# Negative-mode metabolites in freshly prepared Huang Suan (rapeseed pods and Allium chrysanthum) at the start of fermentation

Huang Suan is a traditional fermented vegetable from Guizhou, China, made from young rapeseed (Brassica napus) pods collected after flowering and the edible herb Allium chrysanthum, with a little baijiu (Chinese liquor) added. The mix ferments spontaneously and becomes dominated by lactic acid bacteria. This sample is the starting material at day 0, before fermentation, profiled by untargeted reversed-phase LC-MS in negative ion mode.

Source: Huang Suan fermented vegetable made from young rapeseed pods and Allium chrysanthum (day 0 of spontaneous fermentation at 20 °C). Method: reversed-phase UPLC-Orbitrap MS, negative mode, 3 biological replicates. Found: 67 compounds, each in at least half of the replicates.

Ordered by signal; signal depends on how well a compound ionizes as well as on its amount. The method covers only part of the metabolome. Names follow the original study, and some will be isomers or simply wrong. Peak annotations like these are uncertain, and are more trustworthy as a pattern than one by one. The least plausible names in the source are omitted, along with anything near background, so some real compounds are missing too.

- Gluconic acid
- Succinic acid
- Gluconapin
- Malic acid
- LPC 16:0
- Pyruvic acid
- Isoquercitrin
- Citric acid
- Lactic acid
- Astragalin
- LPE 18:1
- 4-Methoxyglucobrassicin
- Glucobrassicin
- 13-HODE
- Phosphate
- LPC 18:1
- Sinapoyl hexoside
- Azelaic acid
- Coumaroyl hexoside
- 2-Oxoglutaric acid
- 9-HOTrE
- Ala-Ile
- 2-Isopropylmalic acid
- Inosine
- Uridine
- Glucose
- gamma-Glutamyl-S-allylcysteine
- Tryptophan
- Threonic acid
- Asn-Leu
- Oxalic acid
- Xanthine
- Glyceric acid
- Ribose
- cis-Aconitic acid
- Caffeic acid
- Neoglucobrassicin
- LPE 18:2
- LPE 16:0
- Phenylalanine
- Neochlorogenic acid
- 12,13-DiHOME
- 4-Hydroxybenzaldehyde
- LPC 18:2
- Feruloyl hexoside
- Phe-Val
- 2-Hydroxyisocaproic acid
- Glutaric acid
- 9-HODE
- LPE 18:3
- 4-Acetamidobutanoic acid
- Benzoic acid
- Mannitol
- Threonine
- gamma-Glu-Phe
- 2-Hydroxyglutaric acid
- PA 18:0_18:2
- Phe-Phe
- Isorhamnetin
- Dehydroascorbic acid
- Citrulline
- Abscisic acid
- Quinic acid
- Indolelactic acid
- Phenyllactic acid
- Syringic acid
- 3-Dehydroquinic acid

The top of the list is dominated by organic acids such as gluconic, succinic and malic acid, along with the glucosinolates that typify Brassica tissue (gluconapin, glucobrassicin, 4-methoxyglucobrassicin) and the flavonol glucosides isoquercitrin and astragalin. gamma-Glutamyl-S-allylcysteine, a sulfur compound typical of Allium species, is also present. Intensities in untargeted negative-mode MS depend strongly on how well each compound ionizes, so the ranking is not a ranking of concentrations.